Central metabolites across growth stage and genotype in wild-type and vip1-1 Chlamydomonas reinhardtii

Wild-type Chlamydomonas reinhardtii and the vip1-1 mutant were sampled after 24 h of growth and after 14 days in the same culture, by which point nutrients are exhausted. VIP1 is a kinase that makes inositol pyrophosphates, signalling molecules linked to phosphate and nutrient sensing, and vip1-1 has an altered profile of these molecules. Central metabolites were measured by targeted LC-MS/MS and normalized to dry weight.

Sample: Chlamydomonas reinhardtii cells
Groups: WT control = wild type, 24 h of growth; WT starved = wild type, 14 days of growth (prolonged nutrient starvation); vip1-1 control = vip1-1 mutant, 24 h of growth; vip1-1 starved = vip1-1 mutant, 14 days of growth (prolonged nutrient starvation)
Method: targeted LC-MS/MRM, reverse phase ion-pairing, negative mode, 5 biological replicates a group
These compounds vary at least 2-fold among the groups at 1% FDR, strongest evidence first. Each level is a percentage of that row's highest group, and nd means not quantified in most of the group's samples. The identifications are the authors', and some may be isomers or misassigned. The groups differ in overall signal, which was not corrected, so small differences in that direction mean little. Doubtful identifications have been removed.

Shikimic acid: WT control = 100, WT starved = 2, vip1-1 control = 37, vip1-1 starved = 2; Glutathione disulfide: WT control = 74, WT starved = 20, vip1-1 control = 100, vip1-1 starved = 5; Glutamic acid: WT control = 74, WT starved = 27, vip1-1 control = 100, vip1-1 starved = 7; NAD+: WT control = 100, WT starved = 40, vip1-1 control = 71, vip1-1 starved = 9; Asparagine: WT control = 75, WT starved = 30, vip1-1 control = 100, vip1-1 starved = 10; 2-Oxoglutaric acid: WT control = 79, WT starved = 24, vip1-1 control = 100, vip1-1 starved = 13; NADH: WT control = 100, WT starved = 31, vip1-1 control = 66, vip1-1 starved = 13; Aspartic acid: WT control = 64, WT starved = 42, vip1-1 control = 100, vip1-1 starved = 14.
Cystine: WT control = 14, WT starved = 22, vip1-1 control = 100, vip1-1 starved = 39; Glucose: WT control = 16, WT starved = 100, vip1-1 control = 17, vip1-1 starved = 48; Glutamine: WT control = 99, WT starved = 16, vip1-1 control = 100, vip1-1 starved = 18; ADP-glucose: WT control = 45, WT starved = 100, vip1-1 control = 20, vip1-1 starved = 13; UDP-glucose: WT control = 61, WT starved = 25, vip1-1 control = 77, vip1-1 starved = 100; cis-Aconitic acid: WT control = 97, WT starved = 30, vip1-1 control = 100, vip1-1 starved = 26; Tryptophan: WT control = 23, WT starved = 100, vip1-1 control = 67, vip1-1 starved = 32; Fructose 1,6-bisphosphate: WT control = 16, WT starved = 26, vip1-1 control = 100, vip1-1 starved = 21.
6-Phosphogluconic acid: WT control = 85, WT starved = 100, vip1-1 control = 78, vip1-1 starved = 38; Threonine: WT control = 64, WT starved = 100, vip1-1 control = 83, vip1-1 starved = 46.

Shikimic acid is highest in wild-type cells at 24 h and falls to a few percent of that level in both starved groups. Glucose peaks in starved wild-type cells, while cystine and fructose 1,6-bisphosphate peak in the vip1-1 mutant at 24 h. Because the starved cultures are also 14 days older, culture age and nutrient exhaustion cannot be separated.